== Metabolites of Aspergillus fumigatus wild-type mycelium (strain B5233), negative-ion LC-MS ==

Mycelium of the clinical Aspergillus fumigatus isolate B5233 was harvested after 24 hours of culture, pelleted, snap-frozen and extracted with cold methanol for untargeted LC-MS. This wild-type strain makes gliotoxin, an immunosuppressive sulfur-bridged diketopiperazine toxin built by the gli gene cluster, whose nonribosomal peptide synthetase is encoded by gliP.

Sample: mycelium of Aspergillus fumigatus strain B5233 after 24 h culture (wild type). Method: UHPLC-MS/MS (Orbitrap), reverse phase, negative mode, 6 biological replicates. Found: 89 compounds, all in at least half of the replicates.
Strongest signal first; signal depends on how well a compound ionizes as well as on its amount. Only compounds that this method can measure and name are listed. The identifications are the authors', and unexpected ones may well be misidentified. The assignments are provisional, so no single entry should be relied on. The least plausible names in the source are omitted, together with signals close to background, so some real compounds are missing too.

  Citric acid
  Mannitol
  Trehalose
  UMP
  Malic acid
  Gluconic acid
  Glutamine
  N-Acetylglutamic acid
  Succinic acid
  Palmitic acid
  UDP-N-acetylglucosamine
  2-Hydroxyglutaric acid
  Guanosine
  Ornithine
  UDP-galactose
  Uridine
  IMP
  Arabitol
  CMP
  Stearic acid
  Glycerol 3-phosphate
  Aspartic acid
  LPC 18:2
  Glucose 6-phosphate
  Gly-Phe
  Mannitol 1-phosphate
  4-Hydroxybenzoic acid
  Gly-Leu
  LPE 18:1
  LPA 18:1
  LPA 16:0
  N-Acetylglucosamine 1-phosphate
  Pantothenic acid
  AMP
  2-Oxoglutaric acid
  Inositol
  2-Phosphoglyceric acid
  GMP
  Phosphoenolpyruvic acid
  Mannose 6-phosphate
  LPA 18:2
  N-Acetylornithine
  LPI 18:2
  LPI 16:0
  2'-Deoxyinosine
  Asp-Phe
  Lysine
  Mevalonic acid
  FMN
  LPS 18:2
  Ergothioneine
  Ala-Ala
  Cystathionine
  LPS 16:0
  2'-Deoxyinosine 5'-monophosphate
  LPC 18:1
  Phenylpyruvic acid
  Pseudouridine
  N-Acetylalanine
  Deoxycytidine
  Sedoheptulose 7-phosphate
  Serine
  LPI 18:1
  Glyceric acid
  Gluconolactone
  LPC 18:0
  GDP
  Ala-Trp
  Oxoadipic acid
  CDP
  Adenosine
  2-Aminoadipic acid
  LPS 18:1
  Adenylosuccinic acid
  Glucosamine 6-phosphate
  LPG 18:1
  6-Phosphogluconic acid
  CDP-choline
  Xanthosine
  LPG 16:0
  Homogentisic acid
  Glutathione
  Trehalose 6-phosphate
  LPC 16:1
  Phenyllactic acid
  AICAR
  2-Hydroxyisocaproic acid
  Pipecolic acid
  2-Isopropylmalic acid

Citric acid leads the list, followed by the polyol mannitol and the storage sugar trehalose, a pattern that fits a filamentous fungus; mannitol 1-phosphate and arabitol also appear. Nucleotide sugars for cell-wall synthesis such as UDP-N-acetylglucosamine and UDP-galactose rank fairly high. In untargeted LC-MS, signal depends strongly on how well each compound ionizes, so ranks are only a rough guide to abundance.